3-Hydroxy-3-methylglutaric acid

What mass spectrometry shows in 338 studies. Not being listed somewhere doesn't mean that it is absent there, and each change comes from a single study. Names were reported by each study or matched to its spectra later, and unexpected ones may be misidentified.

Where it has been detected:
feces (Mus musculus): 29 studies
blood serum (Mus musculus): 29 studies
blood plasma (Homo sapiens): 23 studies
feces (Homo sapiens): 22 studies
blood serum (Homo sapiens): 14 studies
liver (Mus musculus): 13 studies
blood serum (Rattus norvegicus): 13 studies
urine (Homo sapiens): 11 studies
cecal contents (Mus musculus): 8 studies
brain (Mus musculus): 6 studies
blood plasma (Mus musculus): 6 studies
cecal contents (Gallus gallus): 4 studies
blood plasma (Rattus norvegicus): 4 studies
blood serum (Sus scrofa): 4 studies
rumen fluid (Bos taurus): 3 studies
intestinal contents (Mus musculus): 3 studies
colon contents (Mus musculus): 3 studies
heart (Mus musculus): 3 studies
cultured cells (Staphylococcus aureus): 3 studies
milk (Bos taurus): 2 studies
blood serum (Bos taurus): 2 studies
head (Drosophila melanogaster): 2 studies
HEK293 cells (Homo sapiens): 2 studies
breast milk (Homo sapiens): 2 studies
hippocampus (Mus musculus): 2 studies
colon (Mus musculus): 2 studies
gastrocnemius muscle (Mus musculus): 2 studies
quadriceps muscle (Mus musculus): 2 studies
liver (Oncorhynchus mykiss): 2 studies
grain (Oryza sativa): 2 studies
longissimus dorsi muscle (Ovis aries): 2 studies
blood serum (Ovis aries): 2 studies
cecal contents (Rattus norvegicus): 2 studies
feces (Rattus norvegicus): 2 studies
liver (Rattus norvegicus): 2 studies
skin (Ahaetulla prasina): 1 study
leaf (Amaranthus caudatus): 1 study
seed (Amaranthus caudatus): 1 study
leaf (Amaranthus cruentus): 1 study
seed (Amaranthus cruentus): 1 study
leaf (Amaranthus hypochondriacus): 1 study
seed (Amaranthus hypochondriacus): 1 study
skin (Anas platyrhynchos): 1 study
abdomen (Apis mellifera): 1 study
hindgut (Apis mellifera): 1 study
root (Arabidopsis thaliana): 1 study
leaf (Avena sativa): 1 study
hemolymph (Bombus terrestris): 1 study
midgut (Bombyx mori): 1 study
whole organism (Bombyx mori): 1 study
whole larva (Bombyx mori): 1 study
rumen fluid (Bos grunniens): 1 study
jejunum (Bos grunniens): 1 study
jejunum (Bos grunniens with Escherichia coli): 1 study
jejunum (Bos grunniens with Escherichia coli with Pediococcus pentosaceus): 1 study
blood plasma (Bos taurus): 1 study
feces (Bos taurus): 1 study
MDBK cells (Bos taurus): 1 study
rectal contents (Bos taurus): 1 study
blood serum (Canis lupus familiaris): 1 study
inflorescence (Cannabis sativa): 1 study
blood plasma (Capra hircus): 1 study
blood serum (Capra hircus): 1 study
ovary (Capra hircus): 1 study
uterus (Capra hircus): 1 study
antler tip mesenchyme (Cervus nippon): 1 study
root (Cucurbita pepo): 1 study
intestinal contents (Cyprinus carpio): 1 study
larva (Danio rerio): 1 study
mycelium (Diaporthe nobilis with Bacillus velezensis): 1 study
whole body (Drosophila melanogaster): 1 study
brain (Eleutheronema tetradactylum): 1 study
liver (Eleutheronema tetradactylum): 1 study
feces (Felis catus): 1 study
lung (Gallus gallus): 1 study
lung (Gallus gallus with Avian orthoavulavirus 1): 1 study
blood serum (Gallus gallus): 1 study
liver (Gallus gallus): 1 study
mycelium (Glomerella cingulata): 1 study
tempeh (Glycine max with Rhizopus sp.): 1 study
cultured cells (Hannaella zeae): 1 study
NCI-H2452 cells (Homo sapiens): 1 study
HCT116 cells (Homo sapiens): 1 study
THLE-2 cells (Homo sapiens): 1 study
left atrial appendage (Homo sapiens): 1 study
cerebrospinal fluid (Homo sapiens): 1 study
saliva (Homo sapiens): 1 study
A549 cells (Homo sapiens): 1 study
A549 cells (Homo sapiens with Alphainfluenzavirus influenzae): 1 study
pluripotent stem cells (Homo sapiens): 1 study
definitive endoderm (Homo sapiens): 1 study
vitreous humor (Homo sapiens): 1 study
Hep3B cells (Homo sapiens): 1 study
A2780/DDP cells (Homo sapiens): 1 study
bronchial epithelial lining fluid (Homo sapiens): 1 study
nasal lavage fluid (Homo sapiens): 1 study
sputum (Homo sapiens): 1 study
Ramos cells (Homo sapiens): 1 study
B cells (Homo sapiens): 1 study
B cells (Homo sapiens with Human gammaherpesvirus 4): 1 study
PC-3M cells (Homo sapiens): 1 study
skin (Homo sapiens): 1 study
HEK293T cells (Homo sapiens): 1 study
patient-derived xenograft tumor (Homo sapiens with Mus musculus): 1 study
meconium (Homo sapiens): 1 study
leukocytes (Homo sapiens): 1 study
HepaRG cells (Homo sapiens): 1 study
MCF-7 cells (Homo sapiens): 1 study
MDA-MB-231 cells (Homo sapiens): 1 study
HSC-3 cells (Homo sapiens): 1 study
activated T cells (Homo sapiens): 1 study
xenograft tumor (Homo sapiens with Mus musculus): 1 study
glioblastoma xenograft (Homo sapiens with Mus musculus): 1 study
colorectum (Homo sapiens): 1 study
follicular fluid (Homo sapiens): 1 study
pancreas (Homo sapiens): 1 study
Panc 10.05 cells (Homo sapiens): 1 study
ISE6 cells (Ixodes scapularis): 1 study
ISE6 cells (Ixodes scapularis with Anaplasma phagocytophilum): 1 study
ISE6 cells (Ixodes scapularis with Borrelia burgdorferi): 1 study
ISE6 cells (Ixodes scapularis with Rickettsia buchneri): 1 study
whole plant (Lemna aequinoctialis): 1 study
shoot (Lotus burttii): 1 study
shoot (Lotus corniculatus): 1 study
shoot (Lotus creticus): 1 study
shoot (Lotus filicaulis): 1 study
shoot (Lotus japonicus): 1 study
shoot (Lotus tenuis): 1 study
forewing (Lycorma delicatula): 1 study
hemolymph (Macrobrachium rosenbergii): 1 study
seed (Medicago truncatula): 1 study
intestinal contents (Micropterus salmoides): 1 study
LSK cells (Mus musculus): 1 study
duodenal contents (Mus musculus): 1 study
jejunal contents (Mus musculus): 1 study
ileal contents (Mus musculus): 1 study
testis (Mus musculus): 1 study
feces (Mus musculus with Chlamydia muridarum): 1 study
feces (Mus musculus with Rhizopus microsporus): 1 study
hepatocellular carcinoma (Mus musculus): 1 study
feces (Mus musculus with Limosilactobacillus fermentum): 1 study
4T1 tumor (Mus musculus): 1 study
MSIE cells (Mus musculus): 1 study
MC3T3-E1 cells (Mus musculus): 1 study
intestine (Mus musculus): 1 study
subcutaneous adipose tissue (Mus musculus): 1 study
lung (Mus musculus): 1 study
colonic contents (Mus musculus): 1 study
brown adipocytes (Mus musculus): 1 study
stomach (Mus musculus): 1 study
NIH-3T3 cells (Mus musculus): 1 study
epididymal white adipose tissue (Mus musculus): 1 study
skeletal muscle (Mus musculus): 1 study
visceral white adipose tissue (Mus musculus): 1 study
embryonic stem cells (Mus musculus): 1 study
placenta (Mus musculus): 1 study
fetal serum (Mus musculus): 1 study
cerebral cortex (Mus musculus): 1 study
urine (Mus musculus): 1 study
striatum (Mus musculus): 1 study
Hoxb8-ER immortalized myeloid progenitors (Mus musculus): 1 study
blood plasma (Oryctolagus cuniculus): 1 study
blood plasma (Ovis aries): 1 study
colonic contents (Ovis aries): 1 study
feces (Ovis aries): 1 study
root (Peucedanum praeruptorum): 1 study
stem (Peucedanum praeruptorum): 1 study
leaf (Peucedanum praeruptorum): 1 study
flower (Peucedanum praeruptorum): 1 study
fruit (Peucedanum praeruptorum): 1 study
root (Populus tremula × Populus tremuloides): 1 study
cultured cells (Pseudomonas umsongensis): 1 study
esophagus (Rattus norvegicus): 1 study
trigeminal nucleus caudalis (Rattus norvegicus): 1 study
urine (Rattus norvegicus): 1 study
feces (Rhinolophus ferrumequinum): 1 study
cultured cells (Saccharomyces cerevisiae): 1 study
biceps femoris muscle (Sus scrofa): 1 study
jejunum (Sus scrofa): 1 study
placenta (Sus scrofa): 1 study
milk (Sus scrofa): 1 study
liver (Sus scrofa): 1 study
heart (Sus scrofa): 1 study
ileum (Sus scrofa): 1 study
feces (Taeniopygia guttata): 1 study
feces (Trachemys scripta elegans): 1 study
fruiting body (Tremella fuciformis): 1 study
mycelium (Verticillium dahliae): 1 study
wine (Vitis vinifera): 1 study
leaf (Vitis vinifera): 1 study
compost (microbial community): 1 study
hindgut (microbial community with Apis mellifera): 1 study
agricultural soil (microbial community): 1 study
compost (microbial community with Agaricus bisporus): 1 study
supragingival dental plaque (microbial community with Homo sapiens): 1 study
hindgut (microbial community with Bombus terrestris): 1 study

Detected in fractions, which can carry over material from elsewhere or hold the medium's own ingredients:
cultured cells, culture medium (Aspergillus fumigatus): 1 study
duodenum, mucus (Camelus bactrianus): 1 study
jejunum, mucus (Camelus bactrianus): 1 study
ileum, mucus (Camelus bactrianus): 1 study
cultured cells, culture medium (Enterococcus faecalis): 1 study
urine, extracellular vesicles (Homo sapiens): 1 study
Ect1/E6E7 cells, culture medium (Homo sapiens): 1 study
Ect1/E6E7 cells, culture medium (Homo sapiens with Gardnerella vaginalis): 1 study
Ect1/E6E7 cells, culture medium (Homo sapiens with Lactobacillus crispatus): 1 study
End1/E6E7 cells, culture medium (Homo sapiens): 1 study
End1/E6E7 cells, culture medium (Homo sapiens with Gardnerella vaginalis): 1 study
End1/E6E7 cells, culture medium (Homo sapiens with Lactobacillus crispatus): 1 study
VK2/E6E7 cells, culture medium (Homo sapiens): 1 study
VK2/E6E7 cells, culture medium (Homo sapiens with Gardnerella vaginalis): 1 study
VK2/E6E7 cells, culture medium (Homo sapiens with Lactobacillus crispatus): 1 study
glioblastoma stem cells, culture medium (Homo sapiens): 1 study
glioblastoma stem cells, culture medium (Homo sapiens with Rattus norvegicus): 1 study
adipocytes, culture medium (Homo sapiens): 1 study
HepaRG cells, culture medium (Homo sapiens): 1 study
cultured cells, culture medium (Klebsiella aerogenes): 1 study
cultured cells, culture medium (Morganella morganii): 1 study
MSIE cells, culture medium (Mus musculus): 1 study
cultured cells, culture medium (Proteus mirabilis): 1 study
cultured cells, culture medium (Providencia stuartii): 1 study
brain organoids, culture medium (Rattus norvegicus): 1 study
cultured cells, culture medium (Staphylococcus aureus): 1 study
cultured cells, culture medium (Streptomyces sp. HU2014): 1 study

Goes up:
experimental NEC vs healthy control, in blood serum of 13-day-old neonatal mice: 3.8-fold (n=4)
intratracheal LPS (8 h) vs saline, in serum of male C57BL/6 mice: 2.6-fold (n=5)
high-fat diet vs standard diet, wild type, in blood serum of adult male C57BL/6J mice: 1.6-fold (n=4)
high-fat diet vs control diet, both wild type, in blood serum of 24-week-old FVB mice: 1.6-fold (n=6)
calorie restriction (fasted overnight) vs ad libitum feeding (not fasted), in blood serum of 87-week-old female C57BL/6J mice: 2.4-fold (n=8)
calorie restriction in two meals (fasted overnight) vs ad libitum feeding (not fasted), in blood serum of 87-week-old female C57BL/6J mice: 2.5-fold (n=8)
DSS-induced colitis vs healthy control, in colon tissue of male C57BL/6 mice: 2.9-fold (n=6)
human serum vs RPMI medium, in Staphylococcus aureus strain BPH2760 cells: 5.4-fold (n=6)
human serum vs RPMI medium, in Staphylococcus aureus strain BPH2819 cells: 6.5-fold (n=6)
human serum vs RPMI medium, in Staphylococcus aureus strain BPH2900 cells: 5-fold (n=6)
human serum vs RPMI medium, in Staphylococcus aureus strain BPH2947 cells: 7.6-fold (n=6)
human serum vs RPMI medium, in Staphylococcus aureus strain BPH2986 cells: 4.3-fold (n=6)
definitive endoderm vs pluripotent stem cells, wild type, in definitive endoderm cells differentiated from human pluripotent stem cells vs human pluripotent stem cells: 1.9-fold (n=8)
infants vs their mothers, 3 months postpartum, in stool of human infants vs stool of postpartum mothers: 1.6-fold (n=41)
cefoperazone in drinking water vs clean water, in feces of mice: 15-fold (n=5)
BeeCom lacking Snodgrassella vs full BeeCom, in hindguts of gnotobiotic Apis mellifera carnica worker bees: 1.9-fold (n=13)
glucose deprivation (14 h) vs high glucose, in human HSC-3 oral squamous cell carcinoma cells: 3.1-fold (n=5)
high-fat diet vs standard diet, wild type, in liver of adult male C57BL/6J mice: 2.7-fold (n=5)
high-fat diet vs standard diet, NQO1 transgenic, in liver of adult male C57BL/6J mice: 1.9-fold (n=5)
PDAC tumor vs non-tumor pancreatic tissue, in pancreatic tissue from patients with pancreatic ductal adenocarcinoma: 1.8-fold (n=33)
KMT9α siRNA knockdown vs control siRNA (72 h), in human PC-3M prostate cancer cells: 2.3-fold (n=6)
clenbuterol (5 days) vs regular water, both overnight fasted, in quadriceps muscle of adult male C57BL/6NTac mice: 1.6-fold (n=7)
200 mM NaCl vs water (1 day), in roots of Cucurbita pepo cv. Xinhu 105 seedlings: 1.7-fold (n=3)
hydrogen-rich water vs water, both with 200 mM NaCl (1 day), in roots of Cucurbita pepo cv. Xinhu 105 seedlings: 1.7-fold (n=3)
NaCl up to 150 mM vs no added salt, in shoots of Lotus burttii B303 plants: 2.6-fold (n=6)
gradual NaCl stress up to 150 mM vs control, in shoots of Lotus japonicus MG-20 plants: 2.7-fold (n=6)
acute wound edge day 7 vs unwounded skin, in skin biopsies from the lower leg of older human adults: 1.6-fold (n=13)
acute wound edge day 7 vs day 1, in skin biopsies from the lower leg of older human adults: 1.5-fold (n=13)
chronic venous ulcer edge vs unwounded skin, in skin biopsies from the lower leg of older human adults: 3-fold (n=9)
cigarette smoke exposure vs none, 2 weeks, in urine of Sprague-Dawley rats: 3.6-fold (n=10)
GNE-617 (collected day 5) vs no inhibitor, both on niacin-free diet, in Lu-139 small cell lung carcinoma xenograft tumours grown subcutaneously in NOG mice: 2.2-fold (n=5)

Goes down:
B. infantis YLGB-1496 low dose vs saline, both with experimental NEC, in blood serum of 13-day-old neonatal mice: 3.1-fold (n=4)
antibiotic treatment vs untreated, in feces of female C57BL/6J mice: 4.3-fold (n=8)
colonized with full BeeCom vs microbiota-deprived, in hindguts of gnotobiotic Apis mellifera carnica worker bees: 1.9-fold (n=10)
Malus hupehensis leaf extract (1.68 g/kg, 10 days) vs saline, both with carbon tetrachloride-induced liver injury, in liver of male C57BL/6J mice: 1.9-fold (n=7)
high altitude (4250 m) vs low altitude (2960 m) population, in liver of adult male wild toad-headed lizards (Phrynocephalus vlangalii): 1.5-fold (n=10)
cultivar Hopi Red Dye vs Golden Giant, in mature grains of Amaranthus cruentus: 2.5-fold (n=3)
gradual NaCl stress up to 150 mM vs control, in shoots of Lotus corniculatus var. San Gabriel plants: 2.8-fold (n=6)
gradual NaCl stress up to 150 mM vs control, in shoots of Lotus filicaulis plants: 2.2-fold (n=6)
gradual NaCl stress up to 150 mM vs control, in shoots of Lotus japonicus Gifu B-129 plants: 1.8-fold (n=6)
fruiting vs vegetative stage (stem), in stems of Peucedanum praeruptorum plants: 2.7-fold (n=3)
1 µM coronatine from day 0 vs untreated, harvested on day 27, in whole plants of Lemna paucicostata (Lemna aequinoctialis) grown in liquid half-strength MS medium: 1.6-fold (n=4)

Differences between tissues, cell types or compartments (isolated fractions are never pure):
ileal vs duodenal Peyer's patches, in Camelus bactrianus mucus: 2.7-fold higher (n=6)